G(8-O-4)G

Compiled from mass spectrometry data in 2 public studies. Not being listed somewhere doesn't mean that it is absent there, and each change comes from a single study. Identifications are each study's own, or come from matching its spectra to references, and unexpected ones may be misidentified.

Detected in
- phloem (Populus tremula) — 1 study
- mature xylem (Populus tremula) — 1 study

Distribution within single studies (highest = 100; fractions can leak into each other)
- Populus tremula: mature xylem 100, phloem 19, cambium 4, expanding xylem 3

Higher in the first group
- 0.4 mM vs 2.0 mM ammonium, in xylem sap of greenhouse-grown Populus × canescens clone INRA 717-1B4 plants: 1.6x (n=6)
- 0.4 mM vs 2.0 mM nitrate, in xylem sap of greenhouse-grown Populus × canescens clone INRA 717-1B4 plants: 1.8x (n=5)

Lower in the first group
- 8.0 mM vs 2.0 mM ammonium, in xylem sap of greenhouse-grown Populus × canescens clone INRA 717-1B4 plants: 2.3x (n=6)
- 8.0 mM vs 2.0 mM nitrate, in xylem sap of greenhouse-grown Populus × canescens clone INRA 717-1B4 plants: 2.7x (n=6)

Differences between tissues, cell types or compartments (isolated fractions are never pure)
- mature xylem vs expanding xylem, in Populus tremula: 33x higher (n=5)
- phloem vs cambium, in Populus tremula: 4.9x higher (n=5)